## Metabolites in purple branch bark of the hybrid willow Salix × jiangsuensis 'J1053' (negative ion mode)

Purple bark was scraped from branches of 'J1053', a shrub willow hybrid of Salix suchowensis and Salix dasyclados, frozen in liquid nitrogen and extracted in cold aqueous methanol. The extracts were profiled by reverse-phase liquid chromatography with high-resolution mass spectrometry in negative ion mode. The study set out to explain willow bark colour through anthocyanin, carotenoid and chlorophyll pathways.

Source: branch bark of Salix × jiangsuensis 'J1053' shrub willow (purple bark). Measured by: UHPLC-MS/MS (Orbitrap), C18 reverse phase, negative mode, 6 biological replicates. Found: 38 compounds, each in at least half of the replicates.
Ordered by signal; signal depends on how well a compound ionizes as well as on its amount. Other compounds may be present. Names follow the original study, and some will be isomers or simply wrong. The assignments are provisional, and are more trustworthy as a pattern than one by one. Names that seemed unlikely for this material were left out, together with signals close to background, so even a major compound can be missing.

| Rank | Molecule |
| --- | --- |
| 1 | Catechin |
| 2 | Isoquercitrin |
| 3 | Raffinose |
| 4 | Procyanidin B1 |
| 5 | Rutin |
| 6 | Malic acid |
| 7 | Citric acid |
| 8 | cis-Aconitic acid |
| 9 | Ascorbic acid |
| 10 | Stearic acid |
| 11 | LPC 18:2 |
| 12 | LPG 16:0 |
| 13 | alpha-Linolenic acid |
| 14 | Inositol |
| 15 | Fumaric acid |
| 16 | LPC 16:0 |
| 17 | Glutamine |
| 18 | Succinic acid |
| 19 | Gluconic acid |
| 20 | Threonic acid |
| 21 | Salicin |
| 22 | UDP-galactose |
| 23 | Glyceric acid |
| 24 | LPI 16:0 |
| 25 | Uridine |
| 26 | Pantothenic acid |
| 27 | 12,13-DiHOME |
| 28 | 13-HOTrE |
| 29 | Serine |
| 30 | LPG 18:3 |
| 31 | GABA |
| 32 | 3-Phosphoglyceric acid |
| 33 | Abscisic acid |
| 34 | UDP-N-acetylglucosamine |
| 35 | LPC 18:1 |
| 36 | PG 16:0_18:1 |
| 37 | Gallic acid |
| 38 | Azelaic acid |

Catechin and the flavonol glycoside isoquercitrin dominate, with raffinose, procyanidin B1 and rutin next. Tricarboxylic acid cycle acids, ascorbic acid and lysophospholipids follow. The willow salicylate glycoside salicin is detected.